**Mead acid**

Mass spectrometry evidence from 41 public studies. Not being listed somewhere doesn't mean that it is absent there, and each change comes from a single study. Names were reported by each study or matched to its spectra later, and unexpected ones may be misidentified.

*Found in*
blood serum (Mus musculus) | 6 studies
blood plasma (Homo sapiens) | 4 studies
feces (Homo sapiens) | 3 studies
blood serum (Homo sapiens) | 3 studies
cecal contents (Mus musculus) | 2 studies
blood plasma (Mus musculus) | 2 studies
brain (Mus musculus) | 2 studies
feces (Felis catus) | 1 study
HEK293 cells (Homo sapiens) | 1 study
bronchial epithelial lining fluid (Homo sapiens) | 1 study
Ramos cells (Homo sapiens) | 1 study
PC-3M cells (Homo sapiens) | 1 study
breast milk (Homo sapiens) | 1 study
skin (Homo sapiens) | 1 study
patient-derived xenograft tumor (Homo sapiens with Mus musculus) | 1 study
breast tumor (Homo sapiens) | 1 study
MCF-7 cells (Homo sapiens) | 1 study
MDA-MB-231 cells (Homo sapiens) | 1 study
glioblastoma xenograft (Homo sapiens with Mus musculus) | 1 study
pancreas (Homo sapiens) | 1 study
Panc 10.05 cells (Homo sapiens) | 1 study
ISE6 cells (Ixodes scapularis) | 1 study
ISE6 cells (Ixodes scapularis with Anaplasma phagocytophilum) | 1 study
ISE6 cells (Ixodes scapularis with Borrelia burgdorferi) | 1 study
ISE6 cells (Ixodes scapularis with Rickettsia buchneri) | 1 study
MSIE cells (Mus musculus) | 1 study
gastrocnemius muscle (Mus musculus) | 1 study
lung (Mus musculus) | 1 study
lens fiber cells (Mus musculus) | 1 study
epididymal white adipose tissue (Mus musculus) | 1 study
liver (Mus musculus) | 1 study
skeletal muscle (Mus musculus) | 1 study
visceral white adipose tissue (Mus musculus) | 1 study
embryonic stem cells (Mus musculus) | 1 study
placenta (Mus musculus) | 1 study
fetal serum (Mus musculus) | 1 study
cerebral cortex (Mus musculus) | 1 study
embryonic fibroblasts (Mus musculus) | 1 study
striatum (Mus musculus) | 1 study
heart (Mus musculus) | 1 study
quadriceps muscle (Mus musculus) | 1 study
feces (Mus musculus) | 1 study
heart (Sus scrofa) | 1 study

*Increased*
EDTA blood plasma of adults | acute GvHD onset vs no GvHD, both after allogeneic stem cell transplant | 1.9× (n=12)
EDTA blood plasma of adults | transplant recipients at acute GvHD onset vs healthy sibling donors | 1.8× (n=12)
cecal content of 7-week-old female C57BL/6 mice | Envigo (hyperparasitemia-susceptible) vs Jackson (resistant) vendor mice | 3× (n=6)
feces of pet cats | alimentary small cell lymphoma vs healthy | 3.2× (n=11)
skin biopsies from the lower leg of older human adults | acute wound edge day 7 vs unwounded skin | 4.9× (n=13)
skin biopsies from the lower leg of older human adults | acute wound edge day 7 vs day 1 | 4.2× (n=13)
skin biopsies from the lower leg of older human adults | chronic venous ulcer edge vs unwounded skin | 2.7× (n=9)
visceral white adipose tissue of adult male C57BL/6J mice | high-fat diet vs standard diet, wild type | 2.7× (n=5)

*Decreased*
blood serum of 24-week-old FVB mice | high-fat diet vs control diet, both Hi-MYC | 2.4× (n=6)
feces of human infants at risk of allergy | 6 months vs baseline (under 16 weeks), vaginally delivered non-allergic infants | 2.2× (n=39)
feces of female C57BL/6J mice | antibiotic treatment vs untreated | 12× (n=8)
hearts of 15-week-old male FVB mice | ERRα knockout vs wild type | 1.8× (n=8)
pancreatic tissue from patients with pancreatic ductal adenocarcinoma | PDAC tumor vs non-tumor pancreatic tissue | 2.7× (n=33)

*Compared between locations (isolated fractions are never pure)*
brain tissue (cortex, hippocampus and thalamus) of male C57BL/6J mice | ipsilateral vs contralateral hemisphere, 4 weeks after stroke | 2.1× higher (n=7)